Small polar metabolites in human urine from an asthma challenge study, by HILIC LC-MS

Urine was collected from people with asthma taking part in a study of inhaled leukotriene E4. This lipid mediator, a cysteinyl leukotriene, constricts the airways and activates mast cells. The study found these effects act through the CysLT1 receptor, although LTE4 binds that receptor only weakly and had been thought to act mainly through others. Samples from all time points and participants are pooled here. They were adjusted to a common specific gravity and analysed on a hydrophilic-interaction (ZIC-HILIC) column with positive-mode electrospray and all-ion fragmentation, a method suited to polar, nitrogen-containing compounds.

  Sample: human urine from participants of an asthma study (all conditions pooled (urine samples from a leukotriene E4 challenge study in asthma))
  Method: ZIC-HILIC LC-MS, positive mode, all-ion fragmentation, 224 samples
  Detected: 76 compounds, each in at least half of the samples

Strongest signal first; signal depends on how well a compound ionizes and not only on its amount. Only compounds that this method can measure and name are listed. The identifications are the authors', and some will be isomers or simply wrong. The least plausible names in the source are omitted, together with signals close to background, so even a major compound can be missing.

  Phenylacetylglutamine
  Trimethylamine N-oxide
  Hippuric acid
  CAR 2:0
  Glutamine
  Phenylalanine
  Taurine
  CAR 4:0
  2-Piperidone
  Tyrosine
  Dimethylglycine
  Choline
  1-Methyluric acid
  Pro-Hyp
  Pyroglutamic acid
  N-Acetylcarnosine
  Xanthine
  Pantothenic acid
  N-Acetylarginine
  Tryptophan
  4-Guanidinobutanoic acid
  1,7-Dimethyluric acid
  7-Methylguanine
  Leucine
  Kynurenic acid
  N6-Acetyllysine
  5-Acetylamino-6-amino-3-methyluracil
  Threonine
  N-Acetylneuraminic acid
  Serine
  N-Acetylputrescine
  Aminobutyric acid
  N2-Acetyllysine
  2-Furoylglycine
  Adenosine
  Xanthurenic acid
  Pipecolic acid
  Asparagine
  N-Acetylcitrulline
  Proline
  Imidazoleacetic acid
  Ectoine
  Dimethylarginine
  N-Acetylhistidine
  CAR 3:0 | detected in 209 of 224
  Homocitrulline
  Acadesine
  Cinnamoylglycine
  Methionine sulfone
  Biopterin
  Guanine
  Kynurenine
  Allantoin
  3-Hydroxyanthranilic acid
  Nicotinamide
  1,3,7-Trimethyluric acid | detected in 223 of 224
  Xanthosine
  Uracil
  5'-Methylthioadenosine | detected in 218 of 224
  S-Sulfocysteine
  Citrulline
  Mannitol
  Pyroglutamylglycine
  Methylhippuric acid | detected in 207 of 224
  Methionine sulfoxide
  Salicyluric acid
  Ophthalmic acid
  Glutamic acid
  Cystine
  Thymine
  3-Hydroxykynurenine
  Cytidine
  Cortisone
  Guanosine
  Inosine
  Lysine

The strongest signals come from compounds of diet and gut-microbial origin, such as phenylacetylglutamine, hippuric acid and trimethylamine N-oxide, along with short-chain acylcarnitines, free amino acids and taurine. Several methylated uric acids and uracils, including 1-methyluric acid, 1,7-dimethyluric acid and 5-acetylamino-6-amino-3-methyluracil, are breakdown products of caffeine and reflect coffee or tea intake. Signal intensity depends on how well each compound ionizes, so ranks are not a direct measure of concentration.